## Lipid species in CHO-K1 GS host cells grown in suspension

CHO-K1 GS is a Chinese hamster ovary host line derived from CHO-K1 and used with the glutamine synthetase selection system for making recombinant proteins. Here the parental cells were grown in suspension shake flasks with 8 mM glutamine and harvested in mid-exponential phase. Their lipids were extracted and quantified by direct-infusion shotgun mass spectrometry, with amounts expressed per number of cells. The lipid profile was measured to help build a biomass equation for metabolic models of CHO.

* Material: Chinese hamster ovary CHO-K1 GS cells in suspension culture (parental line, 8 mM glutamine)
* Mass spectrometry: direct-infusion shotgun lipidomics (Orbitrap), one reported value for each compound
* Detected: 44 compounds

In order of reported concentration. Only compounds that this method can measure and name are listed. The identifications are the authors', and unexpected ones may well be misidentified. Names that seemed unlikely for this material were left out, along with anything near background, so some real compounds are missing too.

* PC 18:1_18:1
* PE 18:1_18:1
* PC 16:0_18:1
* SM 18:1;O2/16:0
* SM 18:1;O2/22:0
* SM 18:1;O2/20:0
* PC 16:0_16:1
* SM 18:1;O2/24:0
* PC 16:1_18:1
* SM 18:1;O2/24:1
* PS 18:0_18:1
* PE 16:1_18:1
* PC 18:0_18:1
* PE 16:0_18:1
* PG 18:1_18:1
* PC O-34:1
* PC 16:0_16:0
* PS 18:1_18:1
* PI 34:1
* SM 18:1;O2/18:0
* PA 18:0_18:1
* PA 18:1_18:1
* PC 14:0_16:0
* TG 16:1_18:1_18:1
* PC O-36:2
* SM 18:1;O2/16:1
* PS 16:0_18:1
* TG 16:0_18:0_18:2
* SM 18:1;O2/14:0
* TG 16:0_16:0_18:1
* PI 34:2
* TG 16:0_18:1_18:1
* DG 18:1_18:1
* PG 16:0_18:1
* DG 16:0_18:1
* PI 38:2
* PE 16:0_16:1
* PA 16:0_18:1
* PA 16:0_16:0
* DG 18:0_18:1
* LPE 18:1
* PE 16:0_16:0
* PA 16:0_18:0
* LPE 16:0

Dioleoyl phosphatidylcholine and dioleoyl phosphatidylethanolamine lead the list, followed by palmitoyl-oleoyl phosphatidylcholine and then sphingomyelins on a sphingosine (18:1;O2) base carrying palmitate or very-long chains such as 22:0. Cholesterol and cardiolipin fall outside the range of this shotgun method, so they are not part of this list.